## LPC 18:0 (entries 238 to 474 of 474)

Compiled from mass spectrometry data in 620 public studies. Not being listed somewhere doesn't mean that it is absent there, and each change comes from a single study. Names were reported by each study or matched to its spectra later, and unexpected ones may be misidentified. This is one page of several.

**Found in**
- ISE6 cells (Ixodes scapularis) [1 study]
- ISE6 cells (Ixodes scapularis with Anaplasma phagocytophilum) [1 study]
- ISE6 cells (Ixodes scapularis with Borrelia burgdorferi) [1 study]
- ISE6 cells (Ixodes scapularis with Rickettsia buchneri) [1 study]
- cultured cells (Komagataella phaffii) [1 study]
- promastigotes (Leishmania donovani) [1 study]
- bud (Lycium barbarum) [1 study]
- larva (Lysiphlebia japonica) [1 study]
- pupa (Lysiphlebia japonica) [1 study]
- colon (Macaca fascicularis) [1 study]
- hemolymph (Macrobrachium rosenbergii) [1 study]
- flower bud (Malus domestica) [1 study]
- root (Medicago sativa) [1 study]
- blood serum (Moschus berezovskii) [1 study]
- glioblastoma (Mus musculus) [1 study]
- cecal contents (Mus musculus with Clostridioides difficile) [1 study]
- RAW264.7 cells (Mus musculus) [1 study]
- bone marrow-derived dendritic cells (Mus musculus) [1 study]
- duodenal contents (Mus musculus) [1 study]
- jejunal contents (Mus musculus) [1 study]
- ileal contents (Mus musculus) [1 study]
- feces (Mus musculus with Romboutsia ilealis) [1 study]
- EO771 cells (Mus musculus) [1 study]
- cancer-associated adipocytes (Mus musculus) [1 study]
- sperm (Mus musculus) [1 study]
- testis (Mus musculus) [1 study]
- oral squamous cell carcinoma (Mus musculus) [1 study]
- femur (Mus musculus) [1 study]
- heart left ventricle (Mus musculus) [1 study]
- group 2 innate lymphoid cells (Mus musculus) [1 study]
- feces (Mus musculus with Rhizopus microsporus) [1 study]
- bone marrow-derived osteoclasts (Mus musculus) [1 study]
- Kupffer cells (Mus musculus) [1 study]
- hepatocellular carcinoma (Mus musculus) [1 study]
- medial prefrontal cortex (Mus musculus) [1 study]
- BV-2 cells (Mus musculus) [1 study]
- tumor-associated macrophages (Mus musculus) [1 study]
- frontal lobe (Mus musculus) [1 study]
- skin wound (Mus musculus) [1 study]
- feces (Mus musculus with Limosilactobacillus fermentum) [1 study]
- spleen B cells (Mus musculus) [1 study]
- 4T1 tumor (Mus musculus) [1 study]
- tear fluid (Mus musculus) [1 study]
- KPC cells (Mus musculus) [1 study]
- MSIE cells (Mus musculus) [1 study]
- C2C12 cells (Mus musculus) [1 study]
- intestine (Mus musculus) [1 study]
- hepatocytes (Mus musculus) [1 study]
- left ventricle (Mus musculus) [1 study]
- milk (Mus musculus) [1 study]
- liver tumor (Mus musculus) [1 study]
- CD4+ T cells (Mus musculus) [1 study]
- colorectal tumor (Mus musculus) [1 study]
- colon contents (Mus musculus with Toxoplasma gondii) [1 study]
- subcutaneous adipose tissue (Mus musculus) [1 study]
- renal proximal tubule cells (Mus musculus) [1 study]
- colonic contents (Mus musculus) [1 study]
- gut contents (Mus musculus) [1 study]
- intestinal contents (Mus musculus with Escherichia coli) [1 study]
- stomach (Mus musculus) [1 study]
- inner ear (Mus musculus) [1 study]
- epididymal white adipose tissue (Mus musculus) [1 study]
- visceral white adipose tissue (Mus musculus) [1 study]
- forebrain (Mus musculus with Toxoplasma gondii) [1 study]
- embryonic stem cells (Mus musculus) [1 study]
- prostate (Mus musculus) [1 study]
- placenta (Mus musculus) [1 study]
- fetal serum (Mus musculus) [1 study]
- brown adipose tissue (Mus musculus) [1 study]
- urine (Mus musculus) [1 study]
- embryonic fibroblasts (Mus musculus) [1 study]
- bone marrow-derived megakaryocytes (Mus musculus) [1 study]
- megakaryocytes (Mus musculus) [1 study]
- bone marrow-derived macrophages (Mus musculus) [1 study]
- macrophages (Mus musculus) [1 study]
- retina (Mus musculus) [1 study]
- blood serum (Mus musculus with Babesia microti) [1 study]
- colon contents (Mus musculus with Trichinella spiralis) [1 study]
- articular cartilage (Mus musculus) [1 study]
- alveolar macrophages (Mus musculus) [1 study]
- bone marrow stromal cells (Mus musculus) [1 study]
- bone marrow monocytes (Mus musculus) [1 study]
- ovary (Mytilus edulis) [1 study]
- testis (Mytilus edulis) [1 study]
- leaf (Nicotiana benthamiana) [1 study]
- leaf (Nicotiana tabacum with Bacillus velezensis) [1 study]
- root (Nicotiana tabacum) [1 study]
- abdominal aorta (Oryctolagus cuniculus) [1 study]
- blood plasma (Ovis aries) [1 study]
- rumen fluid (Ovis aries) [1 study]
- colonic contents (Ovis aries) [1 study]
- feces (Ovis aries) [1 study]
- blood serum (Ovis aries) [1 study]
- skeletal muscle satellite cells (Ovis aries) [1 study]
- milk (Ovis aries) [1 study]
- left ventricle (Papio anubis) [1 study]
- rhizome (Paris fargesii) [1 study]
- rhizome (Paris forrestii) [1 study]
- rhizome (Paris polyphylla var. yunnanensis) [1 study]
- leaf (Populus deltoides) [1 study]
- lung (Rattus norvegicus) [1 study]
- myocardium (Rattus norvegicus) [1 study]
- intestinal contents (Rattus norvegicus) [1 study]
- INS-1 cells (Rattus norvegicus) [1 study]
- hippocampus (Rattus norvegicus) [1 study]
- feces (Rhinolophus ferrumequinum) [1 study]
- cultured cells (Schizosaccharomyces pombe) [1 study]
- intestine (Seriola dumerili) [1 study]
- liver (Silurus meridionalis) [1 study]
- intestinal contents (Siniperca chuatsi) [1 study]
- fruit (Solanum lycopersicum) [1 study]
- leaf (Solanum lycopersicum) [1 study]
- root tip (Solanum lycopersicum) [1 study]
- shoot (Solanum tuberosum) [1 study]
- seed (Sorghum bicolor) [1 study]
- root (Sorghum bicolor) [1 study]
- feces (Sus scrofa) [1 study]
- blood plasma (Sus scrofa) [1 study]
- biceps femoris muscle (Sus scrofa) [1 study]
- colon contents (Sus scrofa) [1 study]
- backfat (Sus scrofa) [1 study]
- longissimus dorsi muscle (Sus scrofa) [1 study]
- heart (Sus scrofa) [1 study]
- milk (Sus scrofa) [1 study]
- liver (Sus scrofa) [1 study]
- ileum (Sus scrofa) [1 study]
- pupa (Telenomus remus) [1 study]
- larva (Tenebrio molitor) [1 study]
- larva (Thitarodes xiaojinensis) [1 study]
- larva (Thitarodes xiaojinensis with Ophiocordyceps sinensis) [1 study]
- feces (Trachemys scripta elegans) [1 study]
- fruiting body (Tremella fuciformis) [1 study]
- semen (Tursiops truncatus) [1 study]
- seminal plasma (Tursiops truncatus) [1 study]
- blubber (Tursiops truncatus) [1 study]
- flower (Vitex negundo) [1 study]
- stem (Vitex negundo) [1 study]
- leaf (Vitex negundo) [1 study]
- cane (Vitis vinifera) [1 study]
- leaf (Vitis vinifera) [1 study]
- berry (Vitis vinifera) [1 study]
- fermented mung bean sour liquid (microbial community with Vigna radiata) [1 study]
- pasture forage (microbial community) [1 study]
- rhizosphere soil (microbial community with Carthamus tinctorius) [1 study]
- compost (microbial community with Agaricus bisporus) [1 study]

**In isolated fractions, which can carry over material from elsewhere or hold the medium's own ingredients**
- root apoplastic fluid, culture medium (Brassica rapa with Pseudomonas sp.) [1 study]
- flower, culture medium (Dendrobium officinale) [1 study]
- culture medium (Enterobacter ludwigii) [1 study]
- Huh7 cells, Golgi apparatus (Homo sapiens) [1 study]
- urine, extracellular vesicles (Homo sapiens) [1 study]
- adipocytes, culture medium (Homo sapiens) [1 study]
- gastric cancer organoids, culture medium (Homo sapiens) [1 study]
- U251 cells, Golgi apparatus (Homo sapiens) [1 study]
- U251 cells, endoplasmic reticulum (Homo sapiens) [1 study]
- brain, Golgi apparatus (Homo sapiens) [1 study]
- BV-2 cells, culture medium (Mus musculus) [1 study]
- brain, synaptic junctions (Mus musculus) [1 study]
- cultured cells, culture medium (Trypanosoma congolense) [1 study]
- culture medium (Trypanosoma congolense) [1 study]
- in vitro gut fermenter, ascending colon compartment, culture medium (microbial community) [1 study]
- in vitro gut fermenter, transverse colon compartment, culture medium (microbial community) [1 study]
- in vitro gut fermenter, descending colon compartment, culture medium (microbial community) [1 study]

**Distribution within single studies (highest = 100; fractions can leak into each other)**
- Capsicum annuum: seed 100, placenta 16, fruit stalk 13, pericarp 9, down to calyx 8
- Vitex negundo: flower 100, leaf 74, stem 34
- Homo sapiens: in vitro gut fermenter, ascending colon compartment culture medium 100, in vitro gut fermenter, transverse colon compartment culture medium 19, in vitro gut fermenter, descending colon compartment culture medium 15, feces 7
- Camellia lanceoleosa: stem 100, seed kernel 38, root 36, leaf 27, down to seed coat 19

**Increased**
- 10 mM lactic acid vs control medium (12 days) [human T cells expanded in culture from peripheral blood mononuclear cells after anti-CD3/CD28 activation]: 2.3× (n=4)
- 6-month convalescence vs acute COVID-19 [EDTA blood plasma of adults]: 1.9× (n=117)
- high-fat diet (NAFLD) vs standard chow, 12 weeks [blood serum of male C57BL/6 mice]: 1.5× (n=9)
- acoziborole-resistant vs wild type, both with acoziborole [cultured bloodstream-form Trypanosoma brucei Lister 427 cells]: 1.7× (n=4)
- 48 h activation vs naive (0 h) [splenic CD8+ T cells from 8-week-old C57BL/6J mice, cultured in vitro]: 1.8× (n=3)
- ASN2 deletion vs wild type, both 3 h in DMEM [Candida glabrata cells incubated in DMEM]: 2.1× (n=6)
- 50 vs 30 days after pollination [embryos of developing Juglans mandshurica fruit]: 27× (n=3)
- 70 vs 30 days after pollination [embryos of developing Juglans mandshurica fruit]: 17× (n=3)
- 90 vs 30 days after pollination [embryos of developing Juglans mandshurica fruit]: 11× (n=3)
- TOFA (8 h) vs DMSO [SV40 large T-immortalized mouse embryonic fibroblasts]: 2.8× (n=3)
- 0.2 µM DZNep (4 days) vs DMSO [human erythroblasts differentiated in culture from cord blood CD34+ cells]: 3.9× (n=3)
- alimentary small cell lymphoma vs healthy [feces of pet cats]: 4.8× (n=11)
- antibiotic treatment vs untreated [feces of female C57BL/6J mice]: 2.1× (n=8)
- 12 h vs 1 h of fermentation [mung bean sour liquid, a traditionally fermented food]: 2.1× (n=6)
- 24 h vs 1 h of fermentation [mung bean sour liquid, a traditionally fermented food]: 2.1× (n=6)
- 250 vs 0 kg N/ha applied nitrogen, ADAS Rosemaund 2014 [groats of field-grown oat (Avena sativa) cultivars Balado, Gerald, Mascani and Tardis]: 12× (n=7)
- 280 vs 0 kg N/ha applied nitrogen, ADAS Rosemaund 2015 [groats of field-grown oat (Avena sativa) cultivars Balado, Gerald, Mascani and Tardis]: 5.3× (n=11)
- 200 vs 0 kg N/ha applied nitrogen, Lydbury North 2014 [groats of field-grown oat (Avena sativa) cultivars Balado, Gerald, Mascani and Tardis]: 10× (n=12)
- SGMS1 knockout vs wild type [human Huh7 hepatoma cells]: 2.7× (n=6)
- Asian longhorned beetle adult feeding (48 h) vs no beetles [leaves of Populus deltoides 'Shalinyang' poplar trees]: 11× (n=3)
- PEG-6000 osmotic stress (48 h) vs before treatment [leaves of Zea mays B73 seedlings]: 1.8× (n=3)
- cultivar Emerald Tassels vs Coral Fountain [leaves of 2-month-old greenhouse-grown Amaranthus caudatus plants]: 1.5× (n=3)
- esca scorched leaves vs healthy vines [leaves of field-grown Vitis vinifera 'Malvasia Fina' vines]: 4.2× (n=6)
- esca scorched vs chlorotic leaves [leaves of field-grown Vitis vinifera 'Malvasia Fina' vines]: 3.9× (n=6)
- P. infestans 96 hpi vs before inoculation, susceptible cultivar Favorita [leaves of potato (Solanum tuberosum) plantlets]: 12× (n=6)
- P. infestans 96 hpi vs before inoculation, resistant cultivar Ziyun No.1 [leaves of potato (Solanum tuberosum) plantlets]: 2.4× (n=6)
- P. syringae DC3000 vs mock (72 h), wild type Col-0 [leaves of 5-week-old Arabidopsis thaliana plants (Col-0 background)]: 2× (n=4)
- P. syringae DC3000 vs mock (24 h), med16 mutant [leaves of 5-week-old Arabidopsis thaliana plants (Col-0 background)]: 2.8× (n=4)
- P. syringae DC3000 vs mock (72 h), med16 mutant [leaves of 5-week-old Arabidopsis thaliana plants (Col-0 background)]: 7.6× (n=4)
- P. syringae DC3000 vs mock (72 h), med18 mutant [leaves of 5-week-old Arabidopsis thaliana plants (Col-0 background)]: 5.4× (n=4); this study has 5 more such comparisons
- female vs male, both XX sex chromosomes [liver of mice]: 1.7× (n=10)
- high-fat diet vs standard diet, NQO1 transgenic [liver of adult male C57BL/6J mice]: 1.5× (n=5)
- FSG67 vs DMSO vehicle, both 7 days with thrombopoietin [megakaryocytes from bone marrow of C57BL/6J mice]: 5.2× (n=3)
- Triacsin C vs DMSO vehicle, both 7 days with thrombopoietin [megakaryocytes from bone marrow of C57BL/6J mice]: 2.1× (n=3)
- day 7 thrombopoietin culture vs freshly isolated day 0 [megakaryocytes from bone marrow of C57BL/6J mice]: 3.4× (n=3)
- 2 mM butyrate (2 days) vs untreated [immortalized mouse small intestinal epithelial (MSIE) cells]: 1.6× (n=4)
- Hi-MYC vs wild type, both on control diet [dorsolateral prostate lobes of 24-week-old FVB mice]: 3.1× (n=6)
- Hi-MYC vs wild type, both on high-fat diet [dorsolateral prostate lobes of 24-week-old FVB mice]: 4.2× (n=6)
- pupae vs 3-day-old larvae [whole bodies of the parasitoid wasp Lysiphlebia japonica dissected from cotton-melon aphids]: 3.8× (n=6)
- apple orchard intercropping at Lijiang vs soybean–safflower rotation at Chenghai [rhizosphere soil of flowering safflower (Carthamus tinctorius) in field plots in Yunnan]: 2.5× (n=6)
- 1 d rewatering after drought vs drought, cultivar Ganon 3 [roots of alfalfa (Medicago sativa) seedlings]: 8.4× (n=6)
- 5 d rewatering after drought vs drought, cultivar Ganon 3 [roots of alfalfa (Medicago sativa) seedlings]: 9.9× (n=6)
- 1 d rewatering after drought vs drought, cultivar WL168 [roots of alfalfa (Medicago sativa) seedlings]: 3.3× (n=6)
- 5 d rewatering after drought vs drought, cultivar WL168 [roots of alfalfa (Medicago sativa) seedlings]: 1.8× (n=6)
- insulin adipogenic induction vs uninduced [cultured skeletal muscle satellite cells isolated from longissimus dorsi of 1-day-old Hu sheep]: 2× (n=6)

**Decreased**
- spontaneously hypertensive rats vs Wistar-Kyoto rats [blood plasma of 40-week-old rats]: 1.6× (n=6)
- transplant recipients without GvHD (day 90) vs healthy sibling donors [EDTA blood plasma of adults]: 1.6× (n=31)
- transplant recipients at acute GvHD onset vs healthy sibling donors [EDTA blood plasma of adults]: 1.9× (n=12)
- heat stress vs normal control [blood serum of dairy goats]: 2.9× (n=6)
- fatal vs asymptomatic COVID-19 [serum of adult COVID-19 patients without major comorbidities]: 2.7× (n=16)
- calorie restriction (fasted overnight) vs ad libitum feeding (not fasted) [blood serum of 87-week-old female C57BL/6J mice]: 1.6× (n=8)
- influenza A virus infection (MOI 1, 12 h) vs mock [human Calu-3 lung adenocarcinoma cells]: 1.5× (n=4)
- ACAA1 deletion vs wild type, both 3 h in DMEM [Candida glabrata cells incubated in DMEM]: 1.8× (n=6)
- palmitoleic acid (5 µM, 2 days) vs DMSO [mouse EO771 breast cancer cells]: 1.5× (n=3)
- 1% mucin in drinking water (1 month) vs normal water [feces of male C57BL/6N mice]: 2.1× (n=5)
- ECI2 overexpression vs negative control vector [human HCT116 colorectal cancer cells]: 2.2× (n=3)
- ccRCC tumour vs adjacent normal kidney [surgically resected human kidney tissue from clear cell renal cell carcinoma patients]: 3.4× (n=11)
- PDAC tumor vs non-tumor pancreatic tissue [pancreatic tissue from patients with pancreatic ductal adenocarcinoma]: 2.1× (n=33)
- tobacco–safflower rotation at Longpan vs soybean–safflower rotation at Chenghai [rhizosphere soil of flowering safflower (Carthamus tinctorius) in field plots in Yunnan]: 2.2× (n=6)
- 7 d drought vs well watered, cultivar Ganon 3 [roots of alfalfa (Medicago sativa) seedlings]: 3.5× (n=6)
- glutinous cultivar GJH1 vs non-glutinous cultivar BTx623 [developing grains of Sorghum bicolor 32 days after flowering]: 2× (n=3)
- 1 µM IKE vs DMSO (24 h) [human SU-DHL-6 diffuse large B cell lymphoma cells]: 2× (n=3)

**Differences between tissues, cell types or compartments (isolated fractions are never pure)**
- flower vs stem [Vitex negundo]: 2.8× higher (n=3)
- descending colon vs ascending colon compartment [culture supernatant from the descending colon compartment of a SHIME in vitro gut fermenter inoculated with human feces vs culture supernatant from the ascending colon compartment of a SHIME in vitro gut fermenter inoculated with human feces]: 4.4× lower (n=26)
- transverse colon vs ascending colon compartment [culture supernatant from the transverse colon compartment of a SHIME in vitro gut fermenter inoculated with human feces vs culture supernatant from the ascending colon compartment of a SHIME in vitro gut fermenter inoculated with human feces]: 3.8× lower (n=26)
- placenta vs pericarp [Capsicum annuum]: 1.6× higher (n=3)
- seed vs pericarp [Capsicum annuum]: 10× higher (n=3)
- seed kernel vs seed coat [Camellia lanceoleosa]: 1.8× higher (n=3)
- stem vs leaf [Vitex negundo]: 1.9× lower (n=3)
- stem vs leaf [Camellia lanceoleosa]: 3.5× higher (n=3)
- endoplasmic reticulum vs Golgi apparatus, IDH1 wild-type cells [Homo sapiens U251 cells]: 4.2× higher (n=3)